## Caffeoylagmatine

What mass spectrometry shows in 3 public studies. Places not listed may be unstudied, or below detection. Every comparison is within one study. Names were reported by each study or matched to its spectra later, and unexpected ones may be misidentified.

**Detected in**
leaf (Nicotiana benthamiana): 1 study
leaf (Solanum tuberosum): 1 study
leaf (Triticum aestivum with Zymoseptoria tritici): 1 study

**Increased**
Zymoseptoria tritici inoculated vs mock-inoculated, 3 days after inoculation — third leaves of Triticum aestivum cv. Alixan plants — 46x (n=9)
Zymoseptoria tritici inoculated vs mock-inoculated, 13 days after inoculation — third leaves of Triticum aestivum cv. Alixan plants — 5.4x (n=9)

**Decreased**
rhamnolipid Rh-Est-C12 vs mock spray, both inoculated with Z. tritici, 5 days after treatment — third leaves of Triticum aestivum cv. Alixan plants — 1.6x (n=9)